# Negative-mode metabolite profile of control-sgRNA NCI-H28 human pleural mesothelioma cells

NCI-H28 is a human pleural mesothelioma cell line. These cells carry a non-targeting control guide RNA and serve as the reference for CRISPR knockout of NF2, which encodes the Hippo-pathway regulator merlin. Cell extracts were analysed by LC-MS/MS in negative ionisation mode.

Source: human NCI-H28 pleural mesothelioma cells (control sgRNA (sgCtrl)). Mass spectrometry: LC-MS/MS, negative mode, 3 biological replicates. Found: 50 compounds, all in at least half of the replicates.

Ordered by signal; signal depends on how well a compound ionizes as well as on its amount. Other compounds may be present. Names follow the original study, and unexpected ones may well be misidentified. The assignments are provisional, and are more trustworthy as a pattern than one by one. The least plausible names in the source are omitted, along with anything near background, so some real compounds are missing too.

1. UDP-N-acetylglucosamine
2. LPC 16:0
3. AMP
4. LPC 18:1
5. Malic acid
6. Succinic acid
7. Glyceric acid
8. Pantothenic acid
9. Glucose 1-phosphate
10. UMP
11. LPC 14:0
12. LPE 18:0
13. Adrenic acid
14. GMP
15. Sedoheptulose 1,7-bisphosphate
16. UDP-galactose
17. Stearic acid
18. FA 20:1
19. LPS 18:1
20. ADP
21. UDP
22. Phosphoenolpyruvic acid
23. Pyridoxamine 5'-phosphate
24. 2-Hydroxyglutaric acid
25. Pyridoxal 5'-phosphate
26. S-Lactoylglutathione
27. N-Acetylneuraminic acid
28. 2'-Deoxyinosine
29. NADH
30. NADP+
31. Dephospho-CoA
32. cAMP
33. Thymidine
34. 5-Methyltetrahydrofolic acid
35. Succinyladenosine
36. NAD+
37. 3-Phosphoglyceric acid
38. LPA 18:1
39. Folinic acid
40. Pyridoxine
41. Deoxyguanosine
42. Orotidine
43. CMP-N-acetylneuraminic acid
44. LPE 18:2
45. Cystine
46. Pantetheine
47. S-Adenosylhomocysteine
48. Cys-Gly
49. AICAR
50. Glucosamine 6-phosphate

Nucleotide sugars and nucleotides feature prominently, led by UDP-N-acetylglucosamine, a sugar donor for protein glycosylation, together with AMP, UMP and GMP. Lysophosphatidylcholines and the TCA-cycle acids malate and succinate also rank high. Intensities reflect ionisation efficiency as well as amount, so ranks across compound classes are approximate.